== Ala-Arg ==

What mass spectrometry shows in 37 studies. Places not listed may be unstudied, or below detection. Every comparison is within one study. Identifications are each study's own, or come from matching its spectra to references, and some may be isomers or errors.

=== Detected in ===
feces (Mus musculus) — 3 studies
blood serum (Mus musculus) — 2 studies
liver (Mus musculus) — 2 studies
fruiting body (Auricularia heimuer) — 1 study
liver (Bos grunniens) — 1 study
jejunal contents (Bos taurus) — 1 study
hindgut (Cyprinus carpio) — 1 study
hindgut (Cyprinus carpio with Aeromonas hydrophila) — 1 study
intestinal contents (Cyprinus carpio) — 1 study
intestine (Eleutheronema tetradactylum) — 1 study
cultured cells (Escherichia coli) — 1 study
cecal contents (Gallus gallus) — 1 study
seminal plasma (Gallus gallus) — 1 study
jejunal contents (Gallus gallus) — 1 study
liver (Gallus gallus) — 1 study
HCT116 cells (Homo sapiens) — 1 study
diabetic foot ulcer (Homo sapiens with Staphylococcus aureus) — 1 study
colon (Homo sapiens) — 1 study
feces (Homo sapiens) — 1 study
colorectum (Homo sapiens) — 1 study
intestinal contents (Larimichthys crocea) — 1 study
hematopoietic stem cells (Mus musculus) — 1 study
hepatocellular carcinoma (Mus musculus) — 1 study
cecal contents (Mus musculus) — 1 study
intestinal contents (Mus musculus) — 1 study
intestinal contents (Mus musculus with Escherichia coli) — 1 study
stomach (Mus musculus) — 1 study
colon contents (Mus musculus) — 1 study
longissimus dorsi muscle (Ovis aries) — 1 study
rumen contents (Ovis aries) — 1 study
gill (Penaeus vannamei) — 1 study
colon (Rattus norvegicus) — 1 study
liver (Rattus norvegicus) — 1 study

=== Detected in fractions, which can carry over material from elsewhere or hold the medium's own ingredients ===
cultured cells, culture medium (Enterococcus faecium) — 1 study
cultured cells, culture medium (Lacticaseibacillus rhamnosus) — 1 study
cultured cells, culture medium (Weissella confusa) — 1 study

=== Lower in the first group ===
after vs before S. cerevisiae F23 cultivation in Weissella-conditioned medium [culture supernatant of Saccharomyces cerevisiae F23 vs culture supernatant of Weissella confusa AR1038 grown in YPDM, filter-sterilized]: 15-fold (n=3)